# Diacylglycerol and triacylglycerol species of mouse bone marrow-derived megakaryocytes after one day of thrombopoietin culture

Bone marrow cells from C57BL/6J mice were cultured with thrombopoietin to start megakaryocyte differentiation. After one day, megakaryocytes were enriched on a BSA gradient. Neutral glycerolipids were measured by direct-infusion shotgun mass spectrometry in positive ion mode as ammonium adducts. Triacylglycerols are reported only by total carbons and double bonds.

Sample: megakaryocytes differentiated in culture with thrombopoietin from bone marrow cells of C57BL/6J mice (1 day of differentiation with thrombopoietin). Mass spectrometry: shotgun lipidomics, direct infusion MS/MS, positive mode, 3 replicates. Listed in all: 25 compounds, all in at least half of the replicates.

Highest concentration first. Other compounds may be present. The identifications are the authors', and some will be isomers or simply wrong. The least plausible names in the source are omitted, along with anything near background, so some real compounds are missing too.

DG 18:0_20:4; DG 16:0_18:1; DG 18:0_18:2; DG 16:0_16:0; DG 16:0_20:4; DG 18:0_18:1; TG 52:3; DG 18:1_20:4; TG 50:1; DG 16:0_18:0; TG 50:2; TG 52:2; TG 54:4; TG 52:4; TG 48:0; TG 54:5.
TG 50:0; TG 54:3; TG 52:0; TG 54:6; TG 56:5; TG 54:2; TG 56:4; TG 46:0; TG 48:1.

Most diacylglycerols pair a saturated chain (16:0 or 18:0) with 18:1, 18:2 or 20:4. Most triacylglycerols detected have 50 to 54 carbons.